Title: Metabolites in feces of 9-week-old mice colonized with a defined bacterial consortium

Germ-free C57BL/6J dams were colonized with 12 mouse-derived gut bacterial species, and their offspring carried this defined community from birth in sterile isolators. Fecal pellets collected at 9 weeks of age were extracted in 50% methanol and surveyed by untargeted HILIC LC-MS in negative ion mode.

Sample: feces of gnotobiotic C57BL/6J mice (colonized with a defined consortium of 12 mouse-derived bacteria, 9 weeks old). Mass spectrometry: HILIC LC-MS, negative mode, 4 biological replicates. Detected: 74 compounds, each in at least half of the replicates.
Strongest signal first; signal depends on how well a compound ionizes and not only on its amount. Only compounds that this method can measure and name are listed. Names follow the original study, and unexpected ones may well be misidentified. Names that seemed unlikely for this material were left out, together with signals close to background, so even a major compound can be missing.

Glutamic acid; Allantoin; Pyroglutamic acid; Taurine; Hypoxanthine; Uracil; Adenine; Mannitol; Threonine; N-Acetylglutamic acid; Xanthine; Nicotinic acid; N-Acetylmethionine; Arabitol; Aspartic acid; N-Acetylleucine; Suberic acid; N-Acetylserine; Glutamine; Urocanic acid; Citrulline; Alanine; Pantothenic acid; 6-Hydroxynicotinic acid; N-Acetylthreonine; Uric acid; Arginine.
Creatine; 4-Hydroxybenzoic acid; Methionine; Pimelic acid; Uridine; N-Acetylalanine; Phenylalanine; trans-4-Hydroxyproline; N-Acetylphenylalanine; Tyrosine; Serine; Leucine; Deoxyuridine; N2-Acetyllysine; N-Acetylaspartic acid; Valine; Ferulic acid; Thymine; Ophthalmic acid; N-Acetyltryptophan; 3-Ureidopropionic acid; Thymidine; Tryptophan; Proline; Citraconic acid; Acetylglycine; Guanine.
Glucosamine; 5-Hydroxylysine; Mannosamine: detected in 2 of 4; Ornithine; 2-Hydroxyphenylacetic acid; Glucose 6-phosphate; Biotin; Indole-3-pyruvic acid; Docosahexaenoic acid; Xanthosine; Deoxycytidine; trans-Cinnamic acid; N-Acetylasparagine; Glucosamine 6-phosphate; dTMP: detected in 3 of 4; Cystathionine; Hypotaurine; Dehydroascorbic acid; Hippuric acid; Cysteine.

Glutamic acid and allantoin dominate, followed by pyroglutamic acid, taurine and the nucleobases hypoxanthine, uracil and adenine. Nicotinic acid and 6-hydroxynicotinic acid are also among the detected compounds.